## Small molecules in mouse hippocampus detected by positive-mode LC-MS

Hippocampi were taken from unstressed, untreated young adult male C57BL/6J mice, which served as controls in a chronic stress study. Cold-methanol extracts were analysed by untargeted reverse-phase LC-MS in positive ion mode.

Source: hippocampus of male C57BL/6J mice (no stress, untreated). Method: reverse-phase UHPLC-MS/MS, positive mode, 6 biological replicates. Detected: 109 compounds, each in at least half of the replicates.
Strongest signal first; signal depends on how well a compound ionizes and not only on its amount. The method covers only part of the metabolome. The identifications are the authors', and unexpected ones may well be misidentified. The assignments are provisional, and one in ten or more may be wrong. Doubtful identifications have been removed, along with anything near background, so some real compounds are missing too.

Hypoxanthine; Creatine; Nicotinamide; LPC 22:6; LPC 18:1; LPC 20:4; Methionine; Pyroglutamic acid; Proline; Uracil; Carnitine; Pantothenic acid; Glutamic acid; Succinyladenosine; Nicotinic acid; CAR 16:0; CAR 18:1; LPC 18:2; Spermidine; CAR 20:4; Phosphocholine; GABA.
Inosine; Glutamine; Valine; 4-Acetamidobutanoic acid; Oleoyl ethanolamide; CAR 2:0; Adenine; Phenylalanine; Adenosine; Sphingosine; Arginine; Palmitoylethanolamide; CAR 18:0; Histidine; Methionine sulfoxide; Glutathione disulfide; Cysteine-glutathione disulfide; Riboflavin; LPC 20:3; 2-Aminoadipic acid; Hydroxyproline; CAR 5:0.
CAR 18:2; Lysine; LPE 22:4; LPC 20:1; Anserine; LPC 22:4; LPC 20:2; N6,N6,N6-Trimethyllysine; LPC 17:0; Thiamine; Cytosine; LPS 22:6; LPC 15:0; Corticosterone; MG 16:0; N-Monomethylarginine; S-Adenosylmethionine; LPE 22:5; SDMA; Leu-Pro; Phosphocreatine; Sphinganine.
S-Adenosylhomocysteine; N-Acetylaspartic acid; CMP; CAR 3:0; 4-Guanidinobutanoic acid; 1-Methyladenosine; 3-Methoxytyramine; LPC O-16:1; Ergothioneine; Acetylglycine; 5'-Methylthioadenosine; Stearoyl ethanolamide; CAR 16:1; Gly-Tyr; gamma-Glu-Glu; 1-Methylhistidine; MG 20:4; LPC 22:5; Guanidoacetic acid; Gly-Phe; LPC O-16:0; Gly-Pro.
Cytidine; LPC O-18:1; Deoxyguanosine; Gly-Val; LPC 18:0; N6-Acetyllysine; Histamine; Kynurenine; CDP-choline; N-Acetylhistidine; Ala-Gln; FAD; Fructose 1,6-bisphosphate; cAMP; Leu-Ala; Saccharopine; CAR 6:0; LPC O-18:0; gamma-Glu-Cys; Deoxyadenosine; IMP.

Hypoxanthine, creatine and nicotinamide dominate. Hypoxanthine partly comes from the breakdown of ATP during tissue collection. Neurotransmitter-related metabolites such as glutamate, GABA and N-acetylaspartate are detected, along with acylcarnitines and lysophosphatidylcholines. Corticosterone, the main rodent stress hormone, is measurable in the tissue.